Dissolved metabolites in filtered Caribbean seawater after 8-hour control tank incubations (targeted LC-MS/MS, negative mode)

Offshore surface seawater from St. John, U.S. Virgin Islands, was passed through a 0.2 µm filter and held for 8 h in lit, aerated tanks with no organism added. These tanks were the controls for experiments that collected exudates from corals and an alga. The water was then refiltered, acidified and passed through PPL solid-phase extraction cartridges. Known compounds were quantified against standards by targeted tandem mass spectrometry in negative ion mode.

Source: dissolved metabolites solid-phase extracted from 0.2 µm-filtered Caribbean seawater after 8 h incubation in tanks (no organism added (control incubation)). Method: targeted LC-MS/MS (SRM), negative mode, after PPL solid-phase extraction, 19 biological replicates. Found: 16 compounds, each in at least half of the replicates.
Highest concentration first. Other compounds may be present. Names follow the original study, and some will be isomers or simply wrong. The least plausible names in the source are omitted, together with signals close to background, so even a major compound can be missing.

| Metabolite | Seen in |
| --- | --- |
| 3-Methyl-2-oxobutanoic acid | 19/19 |
| Glucose 6-phosphate | 18/19 |
| Malic acid | 19/19 |
| 2-Oxoglutaric acid | 16/19 |
| 2,3-Dihydroxypropane-1-sulfonic acid | 16/19 |
| Succinic acid | 19/19 |
| Citric acid | 14/19 |
| 4-Hydroxybenzoic acid | 19/19 |
| Thymidine | 13/19 |
| Glycerol 3-phosphate | 16/19 |
| Deoxyuridine | 10/19 |
| Xanthosine | 15/19 |
| Isethionic acid | 15/19 |
| 2,3-Dihydroxybenzoic acid | 15/19 |
| Inosine | 15/19 |
| Pantothenic acid | 14/19 |

The list is led by small organic acids: 3-methyl-2-oxobutanoate, the keto acid of valine, and the TCA-cycle intermediates malate, 2-oxoglutarate, succinate and citrate, together with glucose 6-phosphate. The sulfonates 2,3-dihydroxypropane-1-sulfonate and isethionate are also quantified. Marine phytoplankton make both of these sulfonates and bacteria consume them. PPL resin retains small polar compounds poorly, so their amounts rely on corrections for extraction efficiency.